Kava (Piper methysticum) crown root peel: GC-MS profile of secondary metabolites

The crown root is the thick rootstock at the base of the kava plant. Its peel is the outer bark layer, which is often removed before the root is used to prepare kava beverages. Dried crown root peels from mature noble kava plants of the cultivar Loa Leka, grown in Fiji, were extracted in acetone, derivatized with trimethylsilyl groups and analysed by gas chromatography–mass spectrometry. Kavalactones are the styryl-pyrone compounds thought to give kava its neuroactive effects.

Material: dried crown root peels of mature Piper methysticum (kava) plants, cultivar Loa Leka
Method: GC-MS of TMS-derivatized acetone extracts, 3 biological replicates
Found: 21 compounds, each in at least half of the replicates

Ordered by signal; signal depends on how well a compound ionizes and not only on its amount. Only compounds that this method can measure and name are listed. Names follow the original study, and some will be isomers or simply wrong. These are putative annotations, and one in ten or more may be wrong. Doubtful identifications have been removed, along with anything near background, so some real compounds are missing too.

Dihydromethysticin; Dihydrokavain; Bornyl cinnamate; Yangonin; Kavain; Desmethoxyyangonin; Flavokawain B; 5,7-Dimethoxyflavanone; 2',4-Dihydroxy-4',6'-dimethoxychalcone or Pinostrobin; 1-Cinnamoylpiperidine; Flavokawain A; Palmitic acid; 11-Methoxytetrahydroyangonin; 1-(m-Methoxycinnamoyl)pyrrolidine; Hispidin; 4',7-Di-O-methylnaringenin; Dihydroalatamide; delta-Cadinol; 3-Phenylpropanal.
Hydrocinnamic acid: detected in 2 of 3; Squalene.

Dihydromethysticin and dihydrokavain lead the list. Yangonin, kavain and desmethoxyyangonin follow, together with the terpenoid ester bornyl cinnamate, so five of the six classic major kavalactones are at the top. The flavokawain chalcones, flavanones and cinnamoyl amides give smaller signals. Names come from spectral library matching and are putative.